== Polar metabolites in leaves of young well-watered Camelina sativa plants ==

Leaves were harvested from young, pre-flowering plants of a diversity panel of camelina (Camelina sativa) accessions, an oilseed crop of the cabbage family. The plants were grown in a glasshouse at 20/18 °C day/night and kept well watered. The frozen, freeze-dried leaf powder was extracted in acidified ethanol and analysed by reverse-phase liquid chromatography–mass spectrometry in negative ion mode, which favours acidic compounds.

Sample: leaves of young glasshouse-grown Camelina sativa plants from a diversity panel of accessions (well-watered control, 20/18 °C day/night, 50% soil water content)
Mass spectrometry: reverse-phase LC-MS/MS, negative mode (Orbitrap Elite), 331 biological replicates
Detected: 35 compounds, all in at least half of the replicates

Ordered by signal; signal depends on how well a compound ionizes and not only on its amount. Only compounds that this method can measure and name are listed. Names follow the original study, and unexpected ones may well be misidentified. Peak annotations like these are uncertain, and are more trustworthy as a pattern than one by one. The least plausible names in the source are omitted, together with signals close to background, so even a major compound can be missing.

Malic acid
Citric acid
Aspartic acid
Succinic acid
Threonic acid
Glyceric acid
GABA
6-Phosphogluconic acid
cis-Aconitic acid
2-Oxoglutaric acid
Alanine
Asparagine
Pantothenic acid
3-Phosphoglyceric acid
1-O-Sinapoyl-beta-D-glucose
Anthranilic acid
Nicotianamine
Ferulic acid
4-Hydroxybenzoic acid
Malonic acid
2-Oxobutanoic acid
NAD+
Arginine
Ribose 5-phosphate
Indole-3-carboxylic acid
Guanosine
Histidine
3-Methyl-2-oxobutanoic acid
Glycerol 3-phosphate
UMP — found in 327 of 331
Glycolic acid
Proline
4-Hydroxycinnamic acid
Phosphoethanolamine
Dihydroxyacetone phosphate — found in 296 of 331

Organic acids of the citric acid cycle, led by malic and citric acid, give the strongest signals, followed by aspartic acid. Phenylpropanoids typical of Brassicaceae, such as sinapoyl glucose and ferulic acid, also appear. Negative-mode signal depends strongly on how readily each compound ionizes, so these ranks are only a rough guide to relative amounts.